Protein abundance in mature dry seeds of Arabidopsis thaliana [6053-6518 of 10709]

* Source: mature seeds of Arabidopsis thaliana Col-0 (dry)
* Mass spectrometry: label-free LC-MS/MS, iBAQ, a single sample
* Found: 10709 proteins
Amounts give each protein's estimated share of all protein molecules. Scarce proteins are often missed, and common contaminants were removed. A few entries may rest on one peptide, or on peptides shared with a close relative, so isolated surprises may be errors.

rank	symbol	protein name	abundance (ppm)
6053	CPK28	Calcium-dependent protein kinase 28	2.8
6054	TIC20-II	Protein TIC 20-II, chloroplastic	2.8
6055	At3g52390	At3g52390	2.8
6056	At4g03140	Putative alcohol dehydrogenase	2.8
6057	CuAOgamma2	Amine oxidase [copper-containing] gamma 2	2.8
6058	FLA17	Fasciclin-like arabinogalactan protein 17	2.8
6059	SIA1	Sialyltransferase-like protein 1	2.8
6060	At1g21480	Exostosin family protein	2.8
6061	CDKD-3	Cyclin-dependent kinase D-3	2.8
6062	At3g12370	Large ribosomal subunit protein uL10c	2.8
6063	ABCG34	ABC transporter G family member 34	2.8
6064	At2g16760	Calcium-dependent phosphotriesterase superfamily protein	2.8
6065	ATILP1		2.8
6066	NPF5.11	Protein NRT1/ PTR FAMILY 5.11	2.8
6067	At5g15680	(thale cress) hypothetical protein	2.8
6068	NRPD4	DNA-directed RNA polymerases IV and V subunit 4	2.8
6069	At3g13990	GBF-interacting protein 1 N-terminal domain-containing protein	2.8
6070	At5g12260	Uncharacterized protein	2.8
6071	4CLL2	4-coumarate--CoA ligase-like 2	2.8
6072	HPAT3	Hydroxyproline O-arabinosyltransferase 3	2.8
6073	At3g59650	Large ribosomal subunit protein mL43	2.8
6074	WDL4	Protein WVD2-like 4	2.8
6075	AT4G12700		2.8
6076	ABCC2	ABC transporter C family member 2	2.8
6077	At1g25375	Metallo-hydrolase/oxidoreductase superfamily protein	2.8
6078	At3g20650	mRNA cap guanine-N(7) methyltransferase 1	2.8
6079	MENG	2-phytyl-1,4-beta-naphthoquinone methyltransferase, chloroplastic	2.8
6080	At4g26210	Copia-like retroelement pol polyprotein	2.8
6081	DDB2	Protein DAMAGED DNA-BINDING 2	2.8
6082	BBD2	Bifunctional nuclease 2	2.8
6083	ROS1	DNA glycosylase/AP lyase ROS1	2.8
6084	At3g45090	P-loop NTPase domain-containing protein LPA1 homolog 2	2.8
6085	SRFR1	Suppressor of RPS4-RLD 1	2.8
6086	AK1	Aspartokinase 1, chloroplastic	2.8
6087	AT1G50950		2.8
6088	TBL40	Protein trichome birefringence-like 40	2.8
6089	EIN2	Ethylene-insensitive protein 2	2.8
6090	FUT12	Putative fucosyltransferase-like protein	2.8
6091	AN	C-terminal binding protein AN	2.8
6092	At2g25800	(thale cress) hypothetical protein	2.8
6093	At3g47910	USP domain-containing protein	2.8
6094	AT5G46870		2.8
6095	At2g04940	Phospholipid scramblase	2.8
6096	At1g03140	Pre-mRNA-splicing factor 18	2.8
6097	At1g62600	Flavin-containing monooxygenase FMO GS-OX-like 4	2.8
6098	TGH	G patch domain-containing protein TGH	2.8
6099	KEG	E3 ubiquitin-protein ligase KEG	2.8
6100	At1g62730	At1g62730	2.8
6101	LYSA1	Diaminopimelate decarboxylase 1, chloroplastic	2.7
6102	At1g13607	Defensin-like protein 286	2.7
6103	NIFU5	NifU-like protein 5, mitochondrial	2.7
6104	AMT1-1	Ammonium transporter 1 member 1	2.7
6105	AT5G17270		2.7
6106	At1g69210	(thale cress) hypothetical protein	2.7
6107	At2g34315	AIG1-type G domain-containing protein	2.7
6108	GIF1	GRF1-interacting factor 1	2.7
6109	POT3	Potassium transporter 3	2.7
6110	HAG1	Histone acetyltransferase GCN5	2.7
6111	ycf2-A	Protein Ycf2	2.7
6112	BAGP1	BAG-associated GRAM protein 1	2.7
6113	At4g26160	Thioredoxin-like 2-1, chloroplastic	2.7
6114	VAMP724	Vesicle-associated membrane protein 724	2.7
6115	At4g37320	Uncharacterized protein	2.7
6116	GNA1	Glucosamine 6-phosphate N-acetyltransferase	2.7
6117	JJJ1	DNAJ protein JJJ1 homolog	2.7
6118	RPP8	Disease resistance protein RPP8	2.7
6119	TIM14-2	Mitochondrial import inner membrane translocase subunit TIM14-2	2.7
6120	CDA6	Cytidine deaminase 6	2.7
6121	PGLP2	Phosphoglycolate phosphatase 2	2.7
6122	At5g65960	Uncharacterized protein	2.7
6123	HMGB7	High mobility group B protein 7	2.7
6124	At3g61180	RING-type E3 ubiquitin transferase	2.7
6125	SMP2	Pre-mRNA-splicing factor SLU7-B	2.7
6126	At2g44130	F-box/kelch-repeat protein At2g44130	2.7
6127	CSI1	Protein CELLULOSE SYNTHASE INTERACTIVE 1	2.7
6128	At5g10290	Probable LRR receptor-like serine/threonine-protein kinase At5g10290	2.7
6129	TOPP3	Serine/threonine-protein phosphatase PP1 isozyme 3	2.7
6130	At3g01324	ECA1-like gametogenesis related family protein	2.7
6131	XYN5	Endo-1,4-beta-xylanase 5	2.7
6132	NAC002	NAC domain-containing protein 2	2.7
6133	PCO4	Plant cysteine oxidase 4	2.7
6134	At5g17210	Transmembrane protein	2.7
6135	At3g01210	RRM domain-containing protein	2.7
6136	AL2	PHD finger protein ALFIN-LIKE 2	2.7
6137	CRF3	Ethylene-responsive transcription factor CRF3	2.7
6138	WEB1	Protein WEAK CHLOROPLAST MOVEMENT UNDER BLUE LIGHT 1	2.7
6139	BIO3-BIO1	Bifunctional dethiobiotin synthetase/7,8-diamino-pelargonic acid aminotransferase, mitochondrial	2.7
6140	At3g01630	Uncharacterized protein At3g01630	2.7
6141	At1g75760	ER lumen protein retaining receptor family protein	2.7
6142	SNL6	Paired amphipathic helix protein Sin3-like 6	2.7
6143	FPP4	Filament-like plant protein 4	2.7
6144	At3g08947	ARM repeat superfamily protein	2.7
6145	AGD6	Probable ADP-ribosylation factor GTPase-activating protein AGD6	2.7
6146	ALG12	Dol-P-Man:Man(7)GlcNAc(2)-PP-Dol alpha-1,6-mannosyltransferase	2.7
6147	At1g52540	non-specific serine/threonine protein kinase	2.7
6148	At5g38940	Germin-like protein subfamily 1 member 11	2.7
6149	MAG2	RINT1-like protein MAG2	2.7
6150	At4g15380	Uncharacterized protein	2.7
6151	CTF2B		2.7
6152	CXE11	Probable carboxylesterase 11	2.7
6153	SIS		2.7
6154	KLCR3	Protein KINESIN LIGHT CHAIN-RELATED 3	2.7
6155	At3g51980	Nucleotide exchange factor Fes1 domain-containing protein	2.7
6156	At5g57170	L-dopachrome isomerase	2.7
6157	GAUT8	Galacturonosyltransferase 8	2.7
6158	FIGL1	ATPase family AAA domain-containing protein FIGL1	2.7
6159	PUX2	Plant UBX domain-containing protein 2	2.7
6160	At2g44870	Expressed protein	2.7
6161	PBL19	Probable serine/threonine-protein kinase PBL19	2.6
6162	At4g08320	TPR8	2.6
6163	At1g05070	At1g05070/T7A14_6	2.6
6164	VTE4	Tocopherol O-methyltransferase, chloroplastic	2.6
6165	AT5G54940		2.6
6166	At5g60840	Uncharacterized protein	2.6
6167	BGAL15	Beta-galactosidase 15	2.6
6168	SUVH1	Histone-lysine N-methyltransferase, H3 lysine-9 specific SUVH1	2.6
6169	CGF2	Chloroplast protein FOR GROWTH AND FERTILITY 2	2.6
6170	CKX5	Cytokinin dehydrogenase 5	2.6
6171	THH1	Protein TOM THREE HOMOLOG 1	2.6
6172	At3g15710	signal peptidase I	2.6
6173	AT5G09840		2.6
6174	LUG	Transcriptional corepressor LEUNIG	2.6
6175	At1g27290	AT1G27290 protein	2.6
6176	TBL16	Protein trichome birefringence-like 16	2.6
6177	ICMEL2	Probable isoprenylcysteine alpha-carbonyl methylesterase ICMEL2	2.6
6178	FHY1	Flavin mononucleotide hydrolase 1, chloroplatic	2.6
6179	At4g17560	Large ribosomal subunit protein bL19cz	2.6
6180	At1g18660	(thale cress) hypothetical protein	2.6
6181	RPP13L4	Disease resistance RPP13-like protein 4	2.6
6182	CCR4-2	Carbon catabolite repressor protein 4 homolog 2	2.6
6183	KMS1	Vacuole membrane protein KMS1	2.6
6184	CRY1	Cryptochrome-1	2.6
6185	ASA1	Anthranilate synthase alpha subunit 1, chloroplastic	2.6
6186	TPS10	Probable alpha,alpha-trehalose-phosphate synthase [UDP-forming] 10	2.6
6187	At5g19240	Uncharacterized GPI-anchored protein At5g19240	2.6
6188	KIN14B	Kinesin-like protein KIN-14B	2.6
6189	SPL14	Squamosa promoter-binding-like protein 14	2.6
6190	CRRSP55	Cysteine-rich repeat secretory protein 55	2.6
6191	At5g65840	Thioredoxin superfamily protein	2.6
6192	At1g06900	Nardilysin-like	2.6
6193	CYP97C1	Carotene epsilon-monooxygenase, chloroplastic	2.6
6194	MTPC4	Metal tolerance protein C4	2.6
6195	At5g22320	Leucine-rich repeat (LRR) family protein	2.6
6196	NTMC2TYPE5.1		2.6
6197	AIG2LD	AIG2-like protein D	2.6
6198	NRPC2	DNA-directed RNA polymerase III subunit 2	2.6
6199	At2g19490	DNA repair protein recA homolog 3, mitochondrial	2.6
6200	At1g49730	Probable receptor-like protein kinase At1g49730	2.6
6201	DIR15	Dirigent protein 15	2.6
6202	At3g24570	Peroxisomal membrane 22 kDa (Mpv17/PMP22) family protein	2.6
6203	NFYC1	Nuclear transcription factor Y subunit C-1	2.6
6204	At2g38430	DUF7903 domain-containing protein	2.6
6205	At4g37330	Cytochrome P450 like protein	2.6
6206	At5g12010	AT5g12010/F14F18_180	2.6
6207	At4g38890	tRNA-dihydrouridine(47) synthase [NAD(P)(+)]-like	2.6
6208	At3g04950	SEC-C motif protein	2.6
6209	RH51	DEAD-box ATP-dependent RNA helicase 51	2.6
6210	At1g04380	1-aminocyclopropane-1-carboxylate oxidase homolog 7	2.6
6211	At2g16250	Probable LRR receptor-like serine/threonine-protein kinase At2g16250	2.6
6212	TAF12B	Transcription initiation factor TFIID subunit 12b	2.6
6213	MOS1	Protein MODIFIER OF SNC1 1	2.6
6214	At4g31080	Lunapark zinc ribbon domain-containing protein	2.6
6215	At3g53950	Aldehyde oxidase GLOX	2.6
6216	At1g62950	non-specific serine/threonine protein kinase	2.6
6217	At1g11090	(thale cress) hypothetical protein	2.6
6218	PKL	CHD3-type chromatin-remodeling factor PICKLE	2.6
6219	At3g02500	Mental retardation GTPase activating protein	2.6
6220	RER1	Protein RETICULATA-RELATED 1, chloroplastic	2.6
6221	RKL1	Probable inactive receptor kinase At1g48480	2.6
6222	DIR5	Dirigent protein 5	2.6
6223	AT3G13670		2.6
6224	At1g75170	Sec14p-like phosphatidylinositol transfer family protein	2.6
6225	RPL26B	Large ribosomal subunit protein uL24y	2.6
6226	NRPD1	DNA-directed RNA polymerase IV subunit 1	2.6
6227	ML2	Protein MEI2-like 2	2.6
6228	At4g38020	At4g38020	2.6
6229	PLDGAMMA1	Phospholipase D gamma 1	2.6
6230	SPS4	Sucrose-phosphate synthase 4	2.6
6231	RABA2D	Ras-related protein RABA2d	2.6
6232	GAUT11	Hexosyltransferase GAUT11	2.6
6233	PRFB1	Peptide chain release factor PrfB1, chloroplastic	2.6
6234	RCF3	RNA-binding KH domain-containing protein RCF3	2.6
6235	At3g23540	Serine aminopeptidase S33 domain-containing protein	2.6
6236	OPR2	12-oxophytodienoate reductase 2	2.6
6237	UGNT1	UDP-N-acetylglucosamine transporter UGNT1	2.6
6238	EYA	Protein phosphatase EYA	2.6
6239	NPR2	Regulatory protein NPR2	2.6
6240	PYL2	Abscisic acid receptor PYL2	2.6
6241	At4g12070	Uncharacterized protein At4g12070/F16J13_140	2.6
6242	IF3-1	Translation initiation factor IF3-1, mitochondrial	2.6
6243	ACBP2	Acyl-CoA-binding domain-containing protein 2	2.6
6244	GALT6	Hydroxyproline O-galactosyltransferase GALT6	2.6
6245	At2g24330	Uncharacterized protein At2g24330	2.6
6246	At2g27900	AT2G27900 protein	2.6
6247	RH16	DEAD-box ATP-dependent RNA helicase 16	2.5
6248	At2g19270	AT2G19270 protein	2.5
6249	UGE2	UDP-glucose 4-epimerase 2	2.5
6250	GIP1	GBF-interacting protein 1	2.5
6251	At1g18610	Galactose oxidase/kelch repeat superfamily protein	2.5
6252	CAF1-7	Probable CCR4-associated factor 1 homolog 7	2.5
6253	At1g02160	CHCH domain-containing protein	2.5
6254	CHR4	Protein CHROMATIN REMODELING 4	2.5
6255	AT5G53810		2.5
6256	At1g02150	Pentatricopeptide repeat-containing protein At1g02150	2.5
6257	At1g55280	DUF7755 domain-containing protein	2.5
6258	At5g11010	Polynucleotide 5'-hydroxyl-kinase NOL9	2.5
6259	CYP72A14	Cytochrome P450 72A14	2.5
6260	At1g58025	DNA-binding bromodomain-containing protein	2.5
6261	CYP71B2	Cytochrome P450 71B2	2.5
6262	ANTR4	Probable anion transporter 4, chloroplastic	2.5
6263	PDP1	PWWP domain-containing protein 1	2.5
6264	GALS1	Galactan beta-1,4-galactosyltransferase GALS1	2.5
6265	At2g27500	Glucan endo-1,3-beta-glucosidase 14	2.5
6266	NPF2.11	Protein NRT1/ PTR FAMILY 2.11	2.5
6267	RPS2D	Small ribosomal subunit protein uS5w	2.5
6268	At3g62010	Metal ion-binding protein	2.5
6269	At3g08890	DUF538 family protein	2.5
6270	At5g67150	HXXXD-type acyl-transferase family protein	2.5
6271	BG1	Probable glucan endo-1,3-beta-glucosidase BG1	2.5
6272	At1g56140	Probable LRR receptor-like serine/threonine-protein kinase At1g56140	2.5
6273	CML48	Probable calcium-binding protein CML48	2.5
6274	At3g51250	Senescence/dehydration-associated protein At3g51250	2.5
6275	BGLU10	Beta-glucosidase 10	2.5
6276	DREB2G	Dehydration-responsive element-binding protein 2G	2.5
6277	BPM4	BTB/POZ and MATH domain-containing protein 4	2.5
6278	RUS3	Protein root UVB sensitive 3	2.5
6279	RH30	DEAD-box ATP-dependent RNA helicase 30	2.5
6280	RH32	DEAD-box ATP-dependent RNA helicase 32	2.5
6281	At1g06840	Probable LRR receptor-like serine/threonine-protein kinase At1g06840	2.5
6282	At2g31740	S-adenosyl-L-methionine-dependent methyltransferases superfamily protein	2.5
6283	At5g16210	AT5g16210/T21H19_130	2.5
6284	CNGC18	Cyclic nucleotide-gated ion channel 18	2.5
6285	At3g13410	2-C-methyl-D-erythritol 4-phosphate cytidylyltransferase	2.5
6286	EMB2761	Threonine--tRNA ligase, chloroplastic/mitochondrial 2	2.5
6287	AHP5	Histidine-containing phosphotransfer protein 5	2.5
6288	At5g09450	Pentatricopeptide repeat-containing protein At5g09450, mitochondrial	2.5
6289	At4g32560	Paramyosin-like protein	2.5
6290	AT3G05990		2.5
6291	VIP4	Protein LEO1 homolog	2.5
6292	At4g07390	Mannose-P-dolichol utilization defect 1 protein homolog 2	2.5
6293	P5CSA	Delta-1-pyrroline-5-carboxylate synthase A	2.5
6294	NUCL2	Nucleolin 2	2.5
6295	ATG18G	Autophagy-related protein 18g	2.5
6296	At1g13730	At1g13730	2.5
6297	NFD5	Small ribosomal subunit protein mS77 (rPPR2)	2.5
6298	AUX1	Auxin transporter protein 1	2.5
6299	DHFS	Dihydrofolate synthetase	2.5
6300	ATARLB1		2.5
6301	ATG8E	Autophagy-related protein 8e	2.5
6302	At3g03790	Ankyrin repeat family protein / regulator of chromosome condensation (RCC1) family protein	2.5
6303	At2g25730	Zinc finger FYVE domain protein	2.5
6304	CRTISO	Prolycopene isomerase, chloroplastic	2.5
6305	At2g01390/At2g01380	Pentatricopeptide repeat-containing protein At2g01390	2.5
6306	NHL13	NDR1/HIN1-like protein 13	2.5
6307	TGA10	Transcription factor TGA10	2.5
6308	SBE3	1,4-alpha-glucan-branching enzyme 3, chloroplastic/amyloplastic	2.5
6309	At1g31540	ADP-ribosyl cyclase/cyclic ADP-ribose hydrolase	2.5
6310	At1g65030	At1g65030	2.5
6311	COBL7	COBRA-like protein 7	2.5
6312	At2g03270	DNA helicase	2.5
6313	At3g51090	Coiled-coil 90B-like protein (DUF1640)	2.5
6314	At1g52695	(thale cress) hypothetical protein	2.5
6315	ATG8G	Autophagy-related protein 8g	2.5
6316	MDAR3	Monodehydroascorbate reductase 3	2.5
6317	CER26	Protein ECERIFERUM 26	2.5
6318	CYP76C2	Cytochrome P450 76C2	2.5
6319	At3g47120	Zinc finger CCCH domain-containing protein 42	2.4
6320	At5g10020	Probable inactive receptor kinase At5g10020	2.4
6321	At3g19740	P-loop containing nucleoside triphosphate hydrolases superfamily protein	2.4
6322	At3g15610	Serine-threonine kinase receptor-associated protein	2.4
6323	KRP4	Cyclin-dependent kinase inhibitor 4	2.4
6324	At1g20770	Vacuolar ATPase assembly protein VMA22	2.4
6325	AZG1	Adenine/guanine permease AZG1	2.4
6326	TOPP8	Serine/threonine-protein phosphatase PP1 isozyme 8	2.4
6327	WDR55	WD repeat-containing protein 55	2.4
6328	MBD8	Methyl-CpG-binding domain-containing protein 8	2.4
6329	At3g25150	AT3g25150/MJL12_9	2.4
6330	MINE1	Cell division topological specificity factor homolog, chloroplastic	2.4
6331	At5g39490	Probable F-box protein At5g39490	2.4
6332	MED11	Mediator of RNA polymerase II transcription subunit 11	2.4
6333	B'GAMMA	Serine/threonine protein phosphatase 2A 59 kDa regulatory subunit B' gamma isoform	2.4
6334	FDM1	Factor of DNA methylation 1	2.4
6335	At3g49140	Uncharacterized protein At3g49140	2.4
6336	ARP	DNA-(apurinic or apyrimidinic site) endonuclease, chloroplastic	2.4
6337	At5g57040	VOC domain-containing protein	2.4
6338	PCFS4	Polyadenylation and cleavage factor homolog 4	2.4
6339	PDP2	PWWP domain-containing protein 2	2.4
6340	PRMT13	Probable histone-arginine methyltransferase 1.3	2.4
6341	AT3G48770		2.4
6342	At1g11020	(thale cress) hypothetical protein	2.4
6343	FC1	Ferrochelatase-1, chloroplastic/mitochondrial	2.4
6344	PAGR	Protein PECTIC ARABINOGALACTAN SYNTHESIS-RELATED	2.4
6345	At1g65230	Transmembrane protein, putative (DUF2358)	2.4
6346	At3g51580	(thale cress) hypothetical protein	2.4
6347	AT5G22530		2.4
6348	At3g17300	(thale cress) hypothetical protein	2.4
6349	AT3G06670		2.4
6350	CBSDUFCH2	DUF21 domain-containing protein At1g55930, chloroplastic	2.4
6351	UPL4	E3 ubiquitin-protein ligase UPL4	2.4
6352	At2g32150	Haloacid dehalogenase-like hydrolase (HAD) superfamily protein	2.4
6353	NF-YB11	DNA polymerase II subunit B4	2.4
6354	LIL3.2	Light-harvesting complex-like protein 3 isotype 2, chloroplastic	2.4
6355	ENY	Zinc finger protein ENHYDROUS	2.4
6356	At3g26085	CAAX amino terminal protease family protein	2.4
6357	OHP2	Light-harvesting complex-like protein OHP2, chloroplastic	2.4
6358	GPL1	GLABROUS1 enhancer-binding protein-like 1	2.4
6359	SAT3	Serine acetyltransferase 3, mitochondrial	2.4
6360	At5g24840	tRNA (guanine-N(7)-)-methyltransferase	2.4
6361	At1g67950	RRM domain-containing protein	2.4
6362	At2g17350	At2g17350	2.4
6363	At2g23370	Cyclin delta-3	2.4
6364	EXPA13	Expansin-A13	2.4
6365	HSP90-4	Heat shock protein 90-4	2.4
6366	LPXC5		2.4
6367	UGT92A1	UDP-glycosyltransferase 92A1	2.4
6368	AT5G38600		2.4
6369	At5g58920	Homeobox prospero protein	2.4
6370	CRCK3	Calmodulin-binding receptor-like cytoplasmic kinase 3	2.4
6371	At3g18390	EMB1865	2.4
6372	ECI1	Enoyl-CoA delta isomerase 1, peroxisomal	2.4
6373	PGM48	Plastoglobule-localized metallopeptidase 48, chloroplastic	2.4
6374	At5g10830	(thale cress) hypothetical protein	2.4
6375	PAP15	Purple acid phosphatase 15	2.4
6376	ARS1	Protein ABA AND ROS SENSITIVE 1	2.4
6377	At5g58200	Phosphoesterase	2.4
6378	AT1G18460		2.4
6379	PSD	Exportin-T	2.4
6380	FUT13	Alpha-(1,4)-fucosyltransferase	2.4
6381	RDR2	RNA-dependent RNA polymerase 2	2.4
6382	LSM1A	Sm-like protein LSM1A	2.4
6383	OSCA1	Hyperosmolality-gated Ca2+ permeable channel 1.1	2.4
6384	AT1G77420		2.3
6385	RPL18AD	Large ribosomal subunit protein eL20w	2.3
6386	YCF37		2.3
6387	At1g13830	Carbohydrate-binding X8 domain superfamily protein	2.3
6388	RTNLB8	Reticulon-like protein B8	2.3
6389	CYP72A7		2.3
6390	SRM1	Transcription factor SRM1	2.3
6391	At1g06790	DNA-directed RNA polymerase subunit	2.3
6392	UTR6	CMP-sialic acid transporter 3	2.3
6393	PIR	Protein PIR	2.3
6394	At1g14820	AT1G14820 protein	2.3
6395	At1g48210	Protein kinase superfamily protein	2.3
6396	emb1379		2.3
6397	CCZ1B	Vacuolar fusion protein CCZ1 homolog B	2.3
6398	UPL6	E3 ubiquitin-protein ligase UPL6	2.3
6399	At1g48100	Polygalacturonase At1g48100	2.3
6400	MOB1A	MOB kinase activator-like 1A	2.3
6401	TPK2	Thiamine pyrophosphokinase 2	2.3
6402	At1g62620	Flavin-containing monooxygenase FMO GS-OX-like 3	2.3
6403	CKL12	Casein kinase 1-like protein 12	2.3
6404	NOC3	Nucleolar complex-associated protein 3	2.3
6405	At1g51035	Uncharacterized protein	2.3
6406	ARP9	Actin-related protein 9	2.3
6407	At3g12640	RNA binding (RRM/RBD/RNP motifs) family protein	2.3
6408	ASK4	SKP1-like protein 4	2.3
6409	At2g37050	Putative receptor-like protein kinase	2.3
6410	CAM1		2.3
6411	AGD3	ADP-ribosylation factor GTPase-activating protein AGD3	2.3
6412	MED4	Mediator of RNA polymerase II transcription subunit 4	2.3
6413	At1g14390	Probable LRR receptor-like serine/threonine-protein kinase At1g14390	2.3
6414	ORP3A	Oxysterol-binding protein-related protein 3A	2.3
6415	At5g09890	non-specific serine/threonine protein kinase	2.3
6416	At4g21570	Organic solute transporter ostalpha protein (DUF300)	2.3
6417	ABI3	B3 domain-containing transcription factor ABI3	2.3
6418	CHLG	Chlorophyll synthase, chloroplastic	2.3
6419	PRT1	E3 ubiquitin-protein ligase PRT1	2.3
6420	MTR4	DExH-box ATP-dependent RNA helicase DExH9	2.3
6421	GTE3	Transcription factor GTE3, chloroplastic	2.3
6422	MTA	N(6)-adenosine-methyltransferase MT-A70-like	2.3
6423	At1g67420	Zn-dependent exopeptidases superfamily protein	2.3
6424	CKX7	Cytokinin dehydrogenase 7	2.3
6425	SAT5	Serine acetyltransferase 5	2.3
6426	TYRAAT1	Arogenate dehydrogenase 1, chloroplastic	2.3
6427	MCA1	Protein MID1-COMPLEMENTING ACTIVITY 1	2.3
6428	LA2	La protein 2	2.3
6429	SMR2	Cyclin-dependent protein kinase inhibitor SMR2	2.3
6430	At4g11160	Translation initiation factor IF-2, mitochondrial	2.3
6431	PATL5	Patellin-5	2.3
6432	TATB	Sec-independent protein translocase protein TATB, chloroplastic	2.3
6433	ELD1	Glycosyltransferase-like KOBITO 1	2.3
6434	At4g26965	NADH dehydrogenase [ubiquinone] 1 alpha subcomplex subunit 12	2.3
6435	TET3	Tetraspanin-3	2.3
6436	At5g54855	AT1g27100/T7N9_16	2.3
6437	UBC13	Ubiquitin-conjugating enzyme E2 13	2.3
6438	At4g31460	Large ribosomal subunit protein bL28m	2.3
6439	At1g22930	T-complex protein 11	2.3
6440	At1g02890	AAA+ ATPase domain-containing protein	2.3
6441	CXE16	Probable carboxylesterase 16	2.3
6442	At5g10900	Serine/threonine-protein phosphatase 7 inactive homolog	2.3
6443	SLT1		2.3
6444	At2g24310	TPRXL	2.3
6445	NPC1	Non-specific phospholipase C1	2.3
6446	At3g47590	Alpha/beta-Hydrolases superfamily protein	2.3
6447	AT3G58110		2.3
6448	BET12	Bet1-like SNARE 1-2	2.3
6449	At5g57370	U4/U6.U5 small nuclear ribonucleoprotein 27kDa protein domain-containing protein	2.3
6450	At2g35920	DExH-box ATP-dependent RNA helicase DExH1	2.3
6451	DBR4	Double-stranded RNA-binding protein 4	2.3
6452	At5g59610	Uncharacterized protein At5g59610	2.3
6453	PSS1	CDP-diacylglycerol--serine O-phosphatidyltransferase 1	2.3
6454	At5g60030	Uncharacterized protein	2.3
6455	AUR1	Serine/threonine-protein kinase Aurora-1	2.3
6456	GUN4	Tetrapyrrole-binding protein, chloroplastic	2.3
6457	At5g20130	(thale cress) hypothetical protein	2.3
6458	At2g46780	RRM domain-containing protein	2.3
6459	PRA1E	PRA1 family protein E	2.3
6460	SWC4	SWR1-complex protein 4	2.3
6461	At5g16380	Uncharacterized protein	2.3
6462	BAT1	Brassinosteroid-related acyltransferase 1	2.3
6463	At3g15900	(thale cress) hypothetical protein	2.3
6464	At3g24670	Probable pectate lyase 10	2.3
6465	DET2	Steroid 5-alpha-reductase DET2	2.3
6466	At1g55830	(thale cress) hypothetical protein	2.3
6467	UKL1	Uridine/cytidine kinase UKL1, chloroplastic	2.3
6468	INVA	Alkaline/neutral invertase A, mitochondrial	2.3
6469	PDE338	Protein PIGMENT DEFECTIVE 338, chloroplastic	2.3
6470	At4g07990	(thale cress) hypothetical protein	2.3
6471	ACR6	ACT domain-containing protein ACR6	2.3
6472	At3g07690	Glycerol-3-phosphate dehydrogenase [NAD(+)] At3g07690, cytosolic	2.3
6473	At4g34920	Phosphatidylinositol-specific phospholipase C X domain-containing protein	2.3
6474	At2g32040	Folate-biopterin transporter 1, chloroplastic	2.3
6475	AT1G55530		2.3
6476	MED25	Mediator of RNA polymerase II transcription subunit 25	2.3
6477	MKK4	Mitogen-activated protein kinase kinase 4	2.3
6478	ARP2	Large ribosomal subunit protein uL3y	2.3
6479	SPY	Probable UDP-N-acetylglucosamine--peptide N-acetylglucosaminyltransferase SPINDLY	2.3
6480	RBX1A	RING-box protein 1a	2.3
6481	AT3G49990		2.3
6482	At3g02510	Regulator of chromosome condensation (RCC1) family protein	2.3
6483	GTE2	Transcription factor GTE2	2.3
6484	At1g48970	Translation initiation factor eIF2B subunit delta	2.3
6485	QS	Quinolinate synthase, chloroplastic	2.2
6486	LCR45	Defensin-like protein 75	2.2
6487	THY-1	Bifunctional dihydrofolate reductase-thymidylate synthase 1	2.2
6488	At1g13190	F3F19.21 protein	2.2
6489	At1g20410	tRNA pseudouridine(55) synthase	2.2
6490	GNT2	Alpha-1,6-mannosyl-glycoprotein 2-beta-N-acetylglucosaminyltransferase	2.2
6491	TAF9	Transcription initiation factor TFIID subunit 9	2.2
6492	At3g26040	HXXXD-type acyl-transferase family protein	2.2
6493	At1g33050	Uncharacterized protein	2.2
6494	HCF173	Protein HIGH CHLOROPHYLL FLUORESCENCE PHENOTYPE 173, chloroplastic	2.2
6495	At1g09290	Uncharacterized protein At1g09290	2.2
6496	At5g11910	Alpha/beta-Hydrolases superfamily protein	2.2
6497	At1g30440	BTB/POZ domain-containing protein At1g30440	2.2
6498	MOS2	Protein MOS2	2.2
6499	At3g04050	Pyruvate kinase	2.2
6500	RBP47A	Polyadenylate-binding protein RBP47A	2.2
6501	At5g03810	GDSL esterase/lipase At5g03810	2.2
6502	RNR2A	Ribonucleoside-diphosphate reductase small chain A	2.2
6503	MES9	Methylesterase 9	2.2
6504	AHL4	AT-hook motif nuclear-localized protein 4	2.2
6505	TIR1	Protein TRANSPORT INHIBITOR RESPONSE 1	2.2
6506	At2g19060	GDSL esterase/lipase At2g19060	2.2
6507	At3g06270	Probable protein phosphatase 2C 35	2.2
6508	LECRKS1	L-type lectin-domain containing receptor kinase S.1	2.2
6509	SMXL3	Protein SMAX1-LIKE 3	2.2
6510	At3g52220	(thale cress) hypothetical protein	2.2
6511	DER2.1	Derlin-2.1	2.2
6512	IPT6	Adenylate isopentenyltransferase 6, chloroplastic	2.2
6513	MOR1	Protein MOR1	2.2
6514	At5g13970	U5 small nuclear ribonucleoprotein TSSC4	2.2
6515	GBF2	G-box-binding factor 2	2.2
6516	At3g59800	Uncharacterized protein At3g59800	2.2
6517	At5g52180	Dbj|BAA83359.1	2.2
6518	At5g55125	Ribosomal protein L31	2.2